Fecal polar metabolites in infants with cow's milk allergy after 6 months of amino acid formula with or without synbiotic

Infants with IgE-mediated cow's milk allergy were randomized to an amino acid-based formula either plain or supplemented with a synbiotic: the prebiotic fructans oligofructose and inulin (9:1) plus the probiotic Bifidobacterium breve M-16V. Stool collected after six months of feeding was compared between the two formula arms, restricted to infants who were found tolerant to cow's milk by a double-blind food challenge at 12 months. Fecal metabolites reflect both the host and the gut microbiota, so a probiotic and fermentable fibres can shift them.

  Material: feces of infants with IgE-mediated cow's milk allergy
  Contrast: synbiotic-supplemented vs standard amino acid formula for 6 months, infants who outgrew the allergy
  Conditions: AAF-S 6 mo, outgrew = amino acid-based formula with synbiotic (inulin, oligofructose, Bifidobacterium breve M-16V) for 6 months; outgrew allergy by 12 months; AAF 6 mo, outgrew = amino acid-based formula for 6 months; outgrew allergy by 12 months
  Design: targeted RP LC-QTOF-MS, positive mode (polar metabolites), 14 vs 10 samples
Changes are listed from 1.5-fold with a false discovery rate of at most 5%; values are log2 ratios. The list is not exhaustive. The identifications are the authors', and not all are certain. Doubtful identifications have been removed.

Of 64 compounds compared, 1 was higher and 1 lower in “AAF-S 6 mo, outgrew” than in “AAF 6 mo, outgrew”.

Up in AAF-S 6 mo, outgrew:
Compound	Log2 fold change	Replicates agreeing	q
Adenine	+2.4	13/14	0.05

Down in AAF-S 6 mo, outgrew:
Molecule	Log2 fold change	Replicates agreeing	q
Inosine	-2.2	13/13	0.0009

Both listed compounds are purines: the free base adenine was higher and the nucleoside inosine lower with the synbiotic formula, pointing to a shift in how purines are processed in the gut. This may reflect an altered microbiota rather than a change in host metabolism.